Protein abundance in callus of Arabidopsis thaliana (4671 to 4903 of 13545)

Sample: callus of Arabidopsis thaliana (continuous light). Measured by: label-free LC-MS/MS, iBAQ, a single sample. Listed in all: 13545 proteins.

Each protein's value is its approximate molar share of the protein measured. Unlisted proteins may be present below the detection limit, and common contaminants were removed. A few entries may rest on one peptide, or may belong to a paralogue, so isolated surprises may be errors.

4671. At1g27595, Symplekin [AT1G27595]	19 ppm
4672. At4g25180, At4g25180 [AT4G25180]	19 ppm
4673. ABCB11, ABC transporter B family member 11 [Q9FWX7]	19 ppm
4674. XEG113, Arabinosyltransferase XEG113 [Q8VXZ5]	19 ppm
4675. RUS1, Protein root UVB sensitive 1, chloroplastic [Q7X6P3]	19 ppm
4676. XXT2, Xyloglucan 6-xylosyltransferase 2 [O22775]	19 ppm
4677. SAC8, Phosphoinositide phosphatase SAC8 [Q96328]	19 ppm
4678. ISPF, 2-C-methyl-D-erythritol 2,4-cyclodiphosphate synthase, chloroplastic [Q9CAK8]	19 ppm
4679. ARF8, Auxin response factor 8 [Q9FGV1]	19 ppm
4680. At3g26380, Alpha-galactosidase [AT3G26380]	19 ppm
4681. LAMP1, Probable glutamate carboxypeptidase LAMP1 [Q7Y228]	19 ppm
4682. AT4G30090	19 ppm
4683. LOT1, Protein LOWER TEMPERATURE 1 [Q6IDA6]	19 ppm
4684. TFIIB2, Transcription initiation factor IIB-2 [Q9SS44]	19 ppm
4685. At1g53430, Probable LRR receptor-like serine/threonine-protein kinase At1g53430 [C0LGG8]	19 ppm
4686. ACBP1, Acyl-CoA-binding domain-containing protein 1 [Q9SM23]	19 ppm
4687. AGD3, ADP-ribosylation factor GTPase-activating protein AGD3 [Q5W7F2]	19 ppm
4688. NAT3, Nucleobase-ascorbate transporter 3 [Q8GZD4]	19 ppm
4689. At3g19740, P-loop containing nucleoside triphosphate hydrolases superfamily protein [AT3G19740]	19 ppm
4690. KINB2, SNF1-related protein kinase regulatory subunit beta-2 [Q9SCY5]	19 ppm
4691. CHER1, Choline transporter protein 1 [Q94AN2]	19 ppm
4692. At5g67290, Uncharacterized protein At5g67290 [AT5G67290]	19 ppm
4693. GAUT7, Probable galacturonosyltransferase 7 [Q9ZVI7]	19 ppm
4694. At5g05210, AT5g05210/K2A11_8 [AT5G05210]	19 ppm
4695. At4g26130, AT4g26130/F20B18_240 [AT4G26130]	19 ppm
4696. ABCC4, ABC transporter C family member 4 [Q7DM58]	19 ppm
4697. At1g56440, TPR5 [AT1G56440]	19 ppm
4698. At5g12240, Uncharacterized protein [AT5G12240]	19 ppm
4699. At1g44810, Probable transcription factor At1g44810 [Q9LPF0]	19 ppm
4700. At5g02280, Trafficking protein particle complex subunit [AT5G02280]	19 ppm
4701. At5g14240, Uncharacterized protein At5g14240 [AT5G14240]	19 ppm
4702. At3g59500, Integral membrane HRF1 family protein [AT3G59500]	19 ppm
4703. LLG1, GPI-anchored protein LLG1 [Q9FKT1]	19 ppm
4704. NRPD4, DNA-directed RNA polymerases IV and V subunit 4 [Q6DBA5]	19 ppm
4705. RDL2, Probable cysteine protease RDL2 [Q9LT77]	19 ppm
4706. At5g53900, Transcription factor MYC/MYB N-terminal domain-containing protein [AT5G53900]	19 ppm
4707. At3g07660, Flocculation protein (DUF1296) [AT3G07660]	19 ppm
4708. SIZ1, E3 SUMO-protein ligase SIZ1 [Q680Q4]	19 ppm
4709. At5g10050, 3-oxoacyl-[acyl-carrier-protein] reductase [AT5G10050]	19 ppm
4710. At2g32580, Transmembrane protein, putative (DUF1068) [AT2G32580]	19 ppm
4711. At3g58600, Adaptin ear-binding coat-associated protein 1 NECAP-1 [AT3G58600]	19 ppm
4712. PTB, Polypyrimidine tract-binding protein homolog 1 [Q9MAC5]	19 ppm
4713. ESP3, Pre-mRNA-splicing factor ATP-dependent RNA helicase DEAH1 [Q8VY00]	19 ppm
4714. At3g27610, At3g27610 [AT3G27610]	19 ppm
4715. At3g19120, AT3g19120/MVI11_3 [AT3G19120]	19 ppm
4716. NOC4, Protein NUCLEOLAR COMPLEX ASSOCIATED 4 [F4IMH3]	19 ppm
4717. CBSX1, CBS domain-containing protein CBSX1, chloroplastic [O23193]	19 ppm
4718. IF3-1, Translation initiation factor IF3-1, mitochondrial [Q6NLP2]	19 ppm
4719. MUB3, Membrane-anchored ubiquitin-fold protein 3 [Q9SW27]	19 ppm
4720. TON1A, Protein TONNEAU 1a [Q9FQ25]	19 ppm
4721. At1g03280, TFIIE-alpha 1 [AT1G03280]	19 ppm
4722. AT1G34220	19 ppm
4723. At5g63000, Complex I assembly factor TIMMDC1, mitochondrial [AT5G63000]	19 ppm
4724. AMSH3, AMSH-like ubiquitin thioesterase 3 [Q5PNU3]	19 ppm
4725. ACL5, Thermospermine synthase ACAULIS5 [Q9S7X6]	19 ppm
4726. AT1G67580	19 ppm
4727. AT5G22530	19 ppm
4728. EDA21, Defensin-like protein 37 [Q56XC2]	19 ppm
4729. At1g74280, Alpha/beta-Hydrolases superfamily protein [AT1G74280]	19 ppm
4730. At1g26520, CobW C-terminal domain-containing protein [AT1G26520]	19 ppm
4731. BOLA1, Protein BOLA1, chloroplastic [Q682I1]	19 ppm
4732. VPS45, Vacuolar protein sorting-associated protein 45 homolog [O49048]	19 ppm
4733. At5g58410, E3 ubiquitin-protein ligase listerin [Q9FGI1]	18 ppm
4734. NOC3, Nucleolar complex-associated protein 3 [F4IDJ0]	18 ppm
4735. At4g03200, Uncharacterized protein At4g03200 [AT4G03200]	18 ppm
4736. PLDALPHA2, Phospholipase D alpha 2 [Q9SSQ9]	18 ppm
4737. At5g11580, Regulator of chromosome condensation (RCC1) family protein [AT5G11580]	18 ppm
4738. OTU1, OVARIAN TUMOR DOMAIN-containing deubiquitinating enzyme 1 [Q8LG98]	18 ppm
4739. ATOBGM, Probable GTP-binding protein OBGM, mitochondrial [F4HSD4]	18 ppm
4740. WEB1, Protein WEAK CHLOROPLAST MOVEMENT UNDER BLUE LIGHT 1 [O48724]	18 ppm
4741. CYCL1-1, Cyclin-L1-1 [Q8RWV3]	18 ppm
4742. At3g53650, Histone H2B.8 [Q9LFF6]	18 ppm
4743. RGTB1, Geranylgeranyl transferase type-2 subunit beta 1 [Q84J75]	18 ppm
4744. LRR1, Leucine-rich repeat protein 1 [Q9FPJ5]	18 ppm
4745. MDH2, Malate dehydrogenase 2, cytoplasmic [P57106]	18 ppm
4746. At4g29190, Zinc finger CCCH domain-containing protein 49 [Q9M0G2]	18 ppm
4747. UBP7, Ubiquitin carboxyl-terminal hydrolase 7 [Q84WC6]	18 ppm
4748. RABF2A, Ras-related protein RABF2a [P31582]	18 ppm
4749. LUP2, Amyrin synthase LUP2 [Q8RWT0]	18 ppm
4750. 5FCL, 5-formyltetrahydrofolate cyclo-ligase, mitochondrial [Q8L539]	18 ppm
4751. ACD22.3, Alpha-crystallin domain-containing protein 22.3 [Q84K79]	18 ppm
4752. CLPP3, ATP-dependent Clp protease proteolytic subunit 3, chloroplastic [Q9SXJ6]	18 ppm
4753. At5g09300, 2-oxoisovalerate dehydrogenase subunit alpha 2, mitochondrial [Q84JL2]	18 ppm
4754. COAE, Dephospho-CoA kinase [Q9ZQH0]	18 ppm
4755. MFDX1, Adrenodoxin-like protein 1, mitochondrial [Q9M0V0]	18 ppm
4756. At1g19450, Sugar transporter ERD6-like 4 [Q93YP9]	18 ppm
4757. TGD1, Protein TRIGALACTOSYLDIACYLGLYCEROL 1, chloroplastic [Q8L4R0]	18 ppm
4758. At5g21950, Alpha/beta-Hydrolases superfamily protein [AT5G21950]	18 ppm
4759. GAUT8, Galacturonosyltransferase 8 [Q9LSG3]	18 ppm
4760. PARP1, Poly [ADP-ribose] polymerase 1 [Q9ZP54]	18 ppm
4761. RAF24, RAF-like serine/threonine-protein kinase 24 [O64768]	18 ppm
4762. HSP23.5, 23.5 kDa heat shock protein, mitochondrial [Q9FGM9]	18 ppm
4763. At1g12850, At1g12850/F13K23_8 [AT1G12850]	18 ppm
4764. ADPG2, Polygalacturonase ADPG2 [Q8RY29]	18 ppm
4765. At4g32870, At4g32870 [AT4G32870]	18 ppm
4766. At1g52540, non-specific serine/threonine protein kinase [AT1G52540]	18 ppm
4767. RLP51, Receptor-like protein 51 [Q9SN38]	18 ppm
4768. At5g07830, Heparanase-like protein 1 [Q9FF10]	18 ppm
4769. FUC1, Alpha-L-fucosidase 1 [Q8GW72]	18 ppm
4770. At2g24330, Uncharacterized protein At2g24330 [Q9ZQ34]	18 ppm
4771. FIE, Polycomb group protein FERTILIZATION-INDEPENDENT ENDOSPERM [Q9LT47]	18 ppm
4772. At1g60640, Stress response protein [AT1G60640]	18 ppm
4773. At2g25920, Pollen-specific LRR extensin-like protein [AT2G25920]	18 ppm
4774. RH22, DEAD-box ATP-dependent RNA helicase 22 [Q944S1]	18 ppm
4775. RABA5C, Ras-related protein RABA5c [P28187]	18 ppm
4776. PAT24, Protein S-acyltransferase 24 [Q52T38]	18 ppm
4777. AT5G17900	18 ppm
4778. AZG1, Adenine/guanine permease AZG1 [Q9SRK7]	18 ppm
4779. CPK27, Calcium-dependent protein kinase 27 [Q9ZSA4]	18 ppm
4780. At1g75680, Endoglucanase 10 [Q8LCP6]	18 ppm
4781. TNO1, Trans-Golgi network-localized SYP41-interacting protein 1 [F4I9A2]	18 ppm
4782. DI19-5, Protein DEHYDRATION-INDUCED 19 homolog 5 [O04259]	18 ppm
4783. PAP20, Probable purple acid phosphatase 20 [Q9LXI7]	18 ppm
4784. TRX8, Thioredoxin H8 [Q9CAS1]	18 ppm
4785. GRDP1, Glycine-rich domain-containing protein 1 [Q9ZQ47]	18 ppm
4786. At1g75140, Uncharacterized membrane protein At1g75140 [Q9FRK5]	18 ppm
4787. B3GALT12, Probable beta-1,3-galactosyltransferase 12 [Q66GS2]	18 ppm
4788. At2g25770, Polyketide cyclase/dehydrase and lipid transport superfamily protein [AT2G25770]	18 ppm
4789. At2g39630, Nucleotide-diphospho-sugar transferases superfamily protein [AT2G39630]	18 ppm
4790. MBD6, Methyl-CpG-binding domain-containing protein 6 [Q9LTJ1]	18 ppm
4791. At3g08680, Probable inactive receptor kinase At3g08680 [Q9C9Y8]	18 ppm
4792. RABA5B, Ras-related protein RABA5b [Q9SRS5]	18 ppm
4793. HEME2, Uroporphyrinogen decarboxylase 2, chloroplastic [O22886]	18 ppm
4794. At2g34460, Uncharacterized protein At2g34460, chloroplastic [Q8H124]	18 ppm
4795. OFUT31, O-fucosyltransferase 31 [Q7Y030]	18 ppm
4796. HCC2, Protein SCO1 homolog 2, mitochondrial [Q8LAL0]	18 ppm
4797. At1g21350, At1g21350 [AT1G21350]	18 ppm
4798. At1g53050, F8L10.9 protein [AT1G53050]	18 ppm
4799. At4g20330, Transcription initiation factor IIE subunit beta [AT4G20330]	18 ppm
4800. At1g78860, EP1-like glycoprotein 4 [Q9ZVA5]	18 ppm
4801. LARP6A, La-related protein 6A [Q94A38]	18 ppm
4802. APC7, Anaphase-promoting complex subunit 7 [Q8VY89]	18 ppm
4803. RID3, Protein ROOT INITIATION DEFECTIVE 3 [Q9M3B4]	18 ppm
4804. URT1, UTP:RNA uridylyltransferase 1 [O64642]	18 ppm
4805. At1g16210, Coiled-coil domain-containing protein [AT1G16210]	18 ppm
4806. IQD2, Protein IQ-DOMAIN 2 [Q93ZH7]	18 ppm
4807. At2g40280, Probable methyltransferase PMT23 [Q9SIZ3]	18 ppm
4808. PDLP1, Plasmodesmata-located protein 1 [Q8GXV7]	18 ppm
4809. CDC48D, Cell division control protein 48 homolog D [Q9SCN8]	18 ppm
4810. UBA2B, UBP1-associated protein 2B [O80678]	18 ppm
4811. STY13, Serine/threonine-protein kinase STY13 [Q9ZQ31]	18 ppm
4812. At1g20410, tRNA pseudouridine(55) synthase [AT1G20410]	18 ppm
4813. DER2.1, Derlin-2.1 [Q8VZ96]	18 ppm
4814. RABA4C, Ras-related protein RABA4c [Q9FE79]	18 ppm
4815. At3g15450, Aluminum induced protein with YGL and LRDR motifs [AT3G15450]	18 ppm
4816. ABCI20, ABC transporter I family member 20 [Q9LZ98]	18 ppm
4817. AT5G46020	18 ppm
4818. BRIX1-1, Ribosome biogenesis protein BRX1 homolog 1 [Q9LE16]	18 ppm
4819. ARP9, Actin-related protein 9 [Q9LSW2]	18 ppm
4820. CXIP4, CAX-interacting protein 4 [Q84Y18]	18 ppm
4821. At2g44870, Expressed protein [AT2G44870]	18 ppm
4822. At4g11160, Translation initiation factor IF-2, mitochondrial [AT4G11160]	18 ppm
4823. GCS1, Mannosyl-oligosaccharide glucosidase GCS1 [F4HTM3]	18 ppm
4824. EDA7 [AT3G56990]	18 ppm
4825. PER72, Peroxidase 72 [Q9FJZ9]	18 ppm
4826. PFK1, ATP-dependent 6-phosphofructokinase 1 [Q9M0F9]	18 ppm
4827. At2g40800, (thale cress) hypothetical protein [AT2G40800]	18 ppm
4828. At1g73820, RNA polymerase II subunit A C-terminal domain phosphatase SSU72 [AT1G73820]	18 ppm
4829. At2g21190, ER lumen protein retaining receptor family protein [AT2G21190]	18 ppm
4830. VIP4, Protein LEO1 homolog [Q9FNQ0]	18 ppm
4831. PES1, Phytyl ester synthase 1, chloroplastic [Q9ZVN2]	18 ppm
4832. RAD50, DNA repair protein RAD50 [Q9SL02]	18 ppm
4833. EDD1, Glycine--tRNA ligase, chloroplastic/mitochondrial 2 [Q8L785]	18 ppm
4834. AT3G13670	18 ppm
4835. At3g03590, DM2 domain-containing protein [AT3G03590]	18 ppm
4836. AT2G30160	18 ppm
4837. BSK3, Serine/threonine-protein kinase BSK3 [Q8W4L3]	18 ppm
4838. KIN13A, Kinesin-like protein KIN-13A [Q940B8]	18 ppm
4839. REIL1, Cytoplasmic 60S subunit biogenesis factor REI1 homolog 1 [Q8H1G5]	18 ppm
4840. AMC1, Metacaspase-1 [Q7XJE6]	18 ppm
4841. GGR, Heterodimeric geranylgeranyl pyrophosphate synthase small subunit, chloroplastic [Q39108]	18 ppm
4842. FEY, Dehydrogenase/reductase SDR family member FEY [F4JJR8]	18 ppm
4843. MTB, N6-adenosine-methyltransferase non-catalytic subunit MTB [Q94AI4]	18 ppm
4844. PAPS1, Nuclear poly(A) polymerase 1 [Q9LMT2]	18 ppm
4845. At5g24940, Probable protein phosphatase 2C 71 [Q4PSE8]	18 ppm
4846. At3g47630, Phosphatidate cytidylyltransferase, mitochondrial [AT3G47630]	18 ppm
4847. At5g64130, (thale cress) hypothetical protein [AT5G64130]	18 ppm
4848. At2g44730, Alcohol dehydrogenase transcription factor Myb/SANT-like family protein [AT2G44730]	18 ppm
4849. UGT79B3, UDP-glycosyltransferase 79B3 [Q9T081]	18 ppm
4850. PNP1, Polyribonucleotide nucleotidyltransferase 1, chloroplastic [Q8GZQ3]	18 ppm
4851. At5g41330, BTB/POZ domain-containing protein At5g41330 [Q9FN67]	18 ppm
4852. At5g67610, Transmembrane protein (DUF2215) [AT5G67610]	18 ppm
4853. NBR1, Protein NBR1 homolog [Q9SB64]	18 ppm
4854. GATA28, GATA transcription factor 28 [Q8H1G0]	18 ppm
4855. CID2, Polyadenylate-binding protein-interacting protein 2 [Q94AR4]	18 ppm
4856. TOR1, Microtubule-associated protein TORTIFOLIA1 [Q9T041]	18 ppm
4857. At3g33530, Transducin family protein / WD-40 repeat family protein [AT3G33530]	18 ppm
4858. At1g15860, Defective in cullin neddylation protein [AT1G15860]	18 ppm
4859. ENT1, Equilibrative nucleotide transporter 1 [Q8VXY7]	18 ppm
4860. HSFA1B, Heat stress transcription factor A-1b [O81821]	18 ppm
4861. At4g14145, At4g14145 [AT4G14145]	18 ppm
4862. At1g17130, Splicing factor YJU2 [AT1G17130]	18 ppm
4863. MINE1, Cell division topological specificity factor homolog, chloroplastic [Q9C4Z7]	17 ppm
4864. GDPD2, Glycerophosphodiester phosphodiesterase GDPD2 [Q9FLM1]	17 ppm
4865. ISA1, Isoamylase 1, chloroplastic [O04196]	17 ppm
4866. AHL2, AT-hook motif nuclear-localized protein 2 [O49658]	17 ppm
4867. At3g52050, Uncharacterized protein At3g52050 [AT3G52050]	17 ppm
4868. BIR2, Inactive LRR receptor-like serine/threonine-protein kinase BIR2 [Q9LSI9]	17 ppm
4869. At5g49540, ER membrane protein complex subunit 6 [AT5G49540]	17 ppm
4870. At1g78800, Alpha-1,3/1,6-mannosyltransferase ALG2 [AT1G78800]	17 ppm
4871. ACH2, Acyl-CoA hydrolase 2 [F4HU51]	17 ppm
4872. ADS2, Delta-9 acyl-lipid desaturase 2 [Q9SID2]	17 ppm
4873. PDLP8, Plasmodesmata-located protein 8 [Q6NKQ9]	17 ppm
4874. At3g11230, Protein yippee-like At3g11230 [Q9C777]	17 ppm
4875. NADKC, Calmodulin calcium-dependent NAD kinase [Q0WUY1]	17 ppm
4876. AT5G54940	17 ppm
4877. SBT3.3, Subtilisin-like protease SBT3.3 [Q9MAP5]	17 ppm
4878. At5g65490, Protein ecdysoneless homolog [Q9LSM5]	17 ppm
4879. VIR, Protein virilizer homolog [F4J8G7]	17 ppm
4880. ENDO1, Endonuclease 1 [Q9SXA6]	17 ppm
4881. CLPR1, ATP-dependent Clp protease proteolytic subunit-related protein 1, chloroplastic [Q9XJ35]	17 ppm
4882. BIG2, Brefeldin A-inhibited guanine nucleotide-exchange protein 2 [Q9LZX8]	17 ppm
4883. PGL2, Probable 6-phosphogluconolactonase 2 [Q8LG70]	17 ppm
4884. RH10, DEAD-box ATP-dependent RNA helicase 10 [Q8GY84]	17 ppm
4885. FXG1, Alpha-L-fucosidase 3 [Q9FXE5]	17 ppm
4886. RRF, Ribosome-recycling factor, chloroplastic [Q9M1X0]	17 ppm
4887. NRPC2, DNA-directed RNA polymerase III subunit 2 [F4KD38]	17 ppm
4888. At1g71170, Probable 3-hydroxyisobutyrate dehydrogenase-like 2, mitochondrial [Q9C991]	17 ppm
4889. At1g11480, Eukaryotic translation initiation factor-like protein [AT1G11480]	17 ppm
4890. At4g03140, Putative alcohol dehydrogenase [AT4G03140]	17 ppm
4891. DOF3.4, Dof zinc finger protein DOF3.4 [Q39088]	17 ppm
4892. PP2A3, Serine/threonine-protein phosphatase PP2A-3 catalytic subunit [Q07100]	17 ppm
4893. HXK3, Hexokinase-3 [Q9LPS1]	17 ppm
4894. ESP4 [AT5G01400]	17 ppm
4895. PER55, Peroxidase 55 [Q96509]	17 ppm
4896. At3g50520, Phosphoglycerate mutase-like protein 4 [Q9SCS3]	17 ppm
4897. DF1, Trihelix transcription factor DF1 [Q9C6K3]	17 ppm
4898. FGT1, Protein FORGETTER 1 [F4IF36]	17 ppm
4899. At3g60360, Probable U3 small nucleolar RNA-associated protein 11 [Q9M223]	17 ppm
4900. At1g68070, RING-type E3 ubiquitin transferase [AT1G68070]	17 ppm
4901. AATL1, Lysine histidine transporter-like 8 [Q9SX98]	17 ppm
4902. MKP1, Protein-tyrosine-phosphatase MKP1 [Q9C5S1]	17 ppm
4903. DER2.2, Derlin-2.2 [Q9ZS88]	17 ppm